**N-Palmitoyltaurine**

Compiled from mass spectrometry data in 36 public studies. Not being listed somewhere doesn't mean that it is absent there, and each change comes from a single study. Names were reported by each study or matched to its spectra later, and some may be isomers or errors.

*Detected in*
  blood serum (Mus musculus) | 9 studies
  blood plasma (Homo sapiens) | 6 studies
  liver (Mus musculus) | 4 studies
  blood serum (Homo sapiens) | 2 studies
  gastrocnemius muscle (Mus musculus) | 2 studies
  quadriceps muscle (Mus musculus) | 2 studies
  brain (Mus musculus) | 2 studies
  feces (Felis catus) | 1 study
  PC-3M cells (Homo sapiens) | 1 study
  patient-derived xenograft tumor (Homo sapiens with Mus musculus) | 1 study
  breast tumor (Homo sapiens) | 1 study
  feces (Homo sapiens) | 1 study
  MCF-7 cells (Homo sapiens) | 1 study
  MDA-MB-231 cells (Homo sapiens) | 1 study
  glioblastoma xenograft (Homo sapiens with Mus musculus) | 1 study
  lung (Mus musculus) | 1 study
  lens fiber cells (Mus musculus) | 1 study
  epididymal white adipose tissue (Mus musculus) | 1 study
  skeletal muscle (Mus musculus) | 1 study
  visceral white adipose tissue (Mus musculus) | 1 study
  prostate (Mus musculus) | 1 study
  placenta (Mus musculus) | 1 study
  fetal serum (Mus musculus) | 1 study
  cerebral cortex (Mus musculus) | 1 study
  embryonic fibroblasts (Mus musculus) | 1 study
  striatum (Mus musculus) | 1 study
  heart (Mus musculus) | 1 study
  blood plasma (Rattus norvegicus) | 1 study
  blood serum (Rattus norvegicus) | 1 study

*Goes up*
  blood plasma of male Sprague-Dawley rats; high-fat high-fructose diet vs basal diet (10 weeks): 1.5x (n=6)
  lung of female ApoE-/- mice; cigarette smoke vs filtered air, 3 months: 1.8x (n=9)
  lung of female ApoE-/- mice; cigarette smoke vs filtered air, 6 months: 1.7x (n=9)
  human MCF-7 breast cancer cells; methylation-defective PKM2 (3RK) vs wild-type PKM2, both re-expressed in PKM2 knockout cells: 2.1x (n=4)
  human PC-3M prostate cancer cells; KMT9α siRNA knockdown vs control siRNA (72 h): 4.8x (n=6)